Metabolites in washed cells of the pendimethalin-degrading bacterial strain EAS13 grown in LB

Bacterial strain EAS13 comes from a study of potato rhizosphere bacteria and can break down pendimethalin, a dinitroaniline herbicide used for pre-emergence weed control. Here it was grown in plain LB medium without the herbicide, at 37 °C for 48 hours in the dark. The cells were washed repeatedly in buffer to remove medium, lysed by freeze-thaw and sonication, and the extract was profiled by untargeted reverse-phase LC-MS in positive and negative modes.

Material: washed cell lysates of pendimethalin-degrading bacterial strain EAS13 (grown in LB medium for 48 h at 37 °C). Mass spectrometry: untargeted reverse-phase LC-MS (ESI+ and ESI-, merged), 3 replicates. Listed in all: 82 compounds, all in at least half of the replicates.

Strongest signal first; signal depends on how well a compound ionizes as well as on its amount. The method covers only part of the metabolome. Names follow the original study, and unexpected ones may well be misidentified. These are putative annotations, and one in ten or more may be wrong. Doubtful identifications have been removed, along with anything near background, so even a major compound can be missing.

1. Succinic acid
2. Isoleucine
3. Tryptophan
4. Hypoxanthine
5. Phenylalanine
6. Deoxyadenosine
7. Methionine
8. Nicotinic acid
9. Guanine
10. Malic acid
11. Cadaverine
12. Phenylacetic acid
13. Valine
14. Proline
15. Tyrosine
16. Spermidine
17. Leu-Pro
18. Cyclo(Leu-Pro)
19. 2'-Deoxyinosine
20. Thymine
21. Lactic acid
22. 5'-Deoxyadenosine
23. Inosine
24. Thymidine
25. Guanosine
26. Adenosine
27. Xanthosine
28. Pipecolic acid
29. Pro-Leu
30. Xanthine
31. Phe-Pro
32. Glyceric acid
33. Aspartic acid
34. Anthranilic acid
35. Thiamine
36. Glutamic acid
37. Citric acid
38. Nicotinamide
39. FMN
40. Gly-Gly
41. N-Acetylornithine
42. Phenylpyruvic acid
43. Pantetheine
44. Pyroglutamic acid
45. 3-Hydroxymyristic acid
46. 3-Hydroxydecanoic acid
47. Ile-Pro
48. Threonine
49. 2-Acetolactic acid
50. Phenyllactic acid  detected in 2 of 3
51. 2-Oxo-4-methylthiobutanoic acid
52. Glu-Val
53. Pyridoxamine
54. Palmitic acid
55. beta-Alanine
56. 2-Methylbutyric acid
57. 3-Hydroxyoctanoic acid
58. Deoxyuridine
59. Butyric acid
60. Pantothenic acid
61. Thiamine monophosphate
62. Pantetheine 4'-phosphate  detected in 2 of 3
63. 4-Hydroxyphenylpyruvic acid
64. Agmatine
65. Homoserine
66. Phe-Asp
67. Isovaleric acid
68. Ala-Ala
69. Ile-Asp
70. 8-Amino-7-oxononanoic acid
71. Lauric acid
72. Ala-Glu
73. Pyridoxal 5'-phosphate
74. Myristic acid
75. Gly-Pro
76. 2-Hydroxybutyric acid
77. 2-Oxoadipic acid
78. 2-Isopropylmalic acid
79. Indolelactic acid
80. cAMP
81. 2-Oxoglutaric acid  detected in 2 of 3
82. Ribulose 5-phosphate  detected in 2 of 3

Succinic acid has by far the strongest signal, followed by free amino acids (isoleucine, tryptophan, phenylalanine, methionine) and purine bases and nucleosides such as hypoxanthine, deoxyadenosine and guanine. The polyamines cadaverine and spermidine and the cyclic dipeptide cyclo(Leu-Pro) are also prominent. Untargeted LC-MS intensities depend on how well each compound ionizes, and the short peptides may partly come from the peptone in LB.